== PC P-38:6 ==

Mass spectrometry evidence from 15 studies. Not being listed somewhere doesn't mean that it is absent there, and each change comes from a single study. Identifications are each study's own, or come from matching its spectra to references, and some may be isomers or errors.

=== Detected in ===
blood plasma (Homo sapiens)	4 studies
heart (Mus musculus)	2 studies
lung (Canis lupus familiaris)	1 study
lung (Canis lupus familiaris with Toxocara canis)	1 study
blood plasma (Gadus morhua)	1 study
skeletal muscle (Homo sapiens)	1 study
heart left ventricle (Homo sapiens)	1 study
blood serum (Homo sapiens)	1 study
blood plasma (Homo sapiens with Plasmodium falciparum)	1 study
colon (Macaca fascicularis)	1 study
gastrocnemius muscle (Mus musculus)	1 study
colon contents (Mus musculus)	1 study
colon contents (Mus musculus with Trichinella spiralis)	1 study
blood serum (Mus musculus)	1 study